== Hypaphorine ==

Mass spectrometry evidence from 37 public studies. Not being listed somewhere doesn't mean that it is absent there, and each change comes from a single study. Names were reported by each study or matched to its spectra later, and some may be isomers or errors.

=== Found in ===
* blood plasma (Homo sapiens) [16 studies]
* blood (Homo sapiens) [6 studies]
* blood serum (Homo sapiens) [5 studies]
* urine (Homo sapiens) [4 studies]
* red blood cells (Homo sapiens) [3 studies]
* feces (Homo sapiens) [2 studies]
* breast milk (Homo sapiens) [2 studies]
* feces (Felis catus) [1 study]
* saliva (Homo sapiens) [1 study]
* colostrum (Homo sapiens) [1 study]
* bronchial epithelial lining fluid (Homo sapiens) [1 study]
* sputum (Homo sapiens) [1 study]
* skin (Homo sapiens) [1 study]
* meconium (Homo sapiens) [1 study]
* leukocytes (Homo sapiens) [1 study]
* pancreas (Homo sapiens) [1 study]
* heart (Mus musculus) [1 study]

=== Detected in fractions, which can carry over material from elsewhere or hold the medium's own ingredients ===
* red blood cells, erythrocytes (Homo sapiens) [1 study]

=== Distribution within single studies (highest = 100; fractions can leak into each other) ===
* Homo sapiens: red blood cells 100, blood 81, blood plasma 17

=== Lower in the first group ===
* transplant recipients without GVHD (day 90) vs healthy sibling donors, in human EDTA blood plasma from adults in HLA-identical sibling stem cell transplant pairs: 2.6x (n=30)
* transplant recipients at acute GVHD onset vs healthy sibling donors, in human EDTA blood plasma from adults in HLA-identical sibling stem cell transplant pairs: 4.4x (n=26)

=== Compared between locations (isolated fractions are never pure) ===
* red blood cells vs plasma, after 10 h fasting, in Homo sapiens: 10x higher (n=4)
* red blood cell fraction vs plasma, in Homo sapiens: 3.9x higher (n=4)